**Metabolites detected in soil water from wetted desert biological soil crust (negative-ion HILIC LC-MS)**

Biological soil crusts are thin, cyanobacteria-dominated communities that cover desert soils and become metabolically active when wetted after long dry spells. Crust cores from a site in Utah, spanning young light crusts to dark mature ones, were stored dry, rewetted with sterile water, and the surrounding soil water was collected between minutes and about two days later. The water was profiled by hydrophilic-interaction LC-MS in negative-ion mode against a library of metabolites previously seen in crusts or available as standards.

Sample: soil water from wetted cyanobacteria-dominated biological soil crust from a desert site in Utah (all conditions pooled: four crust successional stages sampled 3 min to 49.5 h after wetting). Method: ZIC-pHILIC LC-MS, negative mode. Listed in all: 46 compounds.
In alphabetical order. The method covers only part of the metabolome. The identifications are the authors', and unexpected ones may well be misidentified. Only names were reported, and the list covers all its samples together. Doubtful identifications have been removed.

2,3-Dihydroxyisovaleric acid
2-Aminoadipic acid
2-Aminobutyric acid
2-Oxoglutaric acid
Alanine
Biotin
Capric acid
Citrulline
Cytidine
Deoxyguanosine
Deoxyuridine
Fumaric acid
Glucose
Glutamic acid
Guanosine
Hypoxanthine
Inosine
Lactic acid
Lauric acid
Lipoic acid
Maltose
Myristic acid
N-Acetylglutamic acid
Nicotinic acid
Oleic acid
Palmitic acid
Palmitoleic acid
Phenylalanine
Pyroglutamic acid
Queuine
Raffinose
Salicylic acid
Stachyose
Stearic acid
Succinic acid
Threonine
Thymidine
Thymine
Tyrosine
Uracil
Uric acid
Uridine
Urocanic acid
Valine
Xanthine
Xylitol

The list combines nucleosides and nucleobases, organic acids, amino acids and a series of free fatty acids, from capric through stearic and oleic acid. Sugars range from glucose to the oligosaccharides raffinose and stachyose. Names are pooled across all crust stages and time points, and some assignments are putative rather than confirmed with standards.